**Sterol lipids in the hippocampus of 6-week-old female C57BL/6J mice**

Hippocampi from young adult female mice were profiled for sterols. The workflow included saponification, which frees esterified sterols, and picolinic acid derivatization to improve ionization. Identification relied on four dimensions: accurate mass, retention time, ion mobility collision cross-section and fragmentation.

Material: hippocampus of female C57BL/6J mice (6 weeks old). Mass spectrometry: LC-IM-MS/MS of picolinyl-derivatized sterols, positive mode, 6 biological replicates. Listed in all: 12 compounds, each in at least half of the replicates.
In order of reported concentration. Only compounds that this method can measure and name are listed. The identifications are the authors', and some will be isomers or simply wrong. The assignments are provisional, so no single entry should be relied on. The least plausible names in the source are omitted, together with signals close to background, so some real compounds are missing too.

Cholesterol; Desmosterol; Zymosterol; 7-Dehydrocholesterol; Cholestanol; Campesterol; 7alpha-Hydroxycholesterol; 5,6alpha-Epoxycholesterol; 24,25-Dihydrolanosterol; 4beta-Hydroxycholesterol; Lanosterol; Cholesterol beta-epoxide.

Cholesterol dominates, and the precursors desmosterol, zymosterol, 7-dehydrocholesterol and traces of lanosterol and 24,25-dihydrolanosterol span both branches of the cholesterol synthesis pathway. Cholesterol epoxides and hydroxycholesterols are minor, and part of the epoxide signal may come from autoxidation.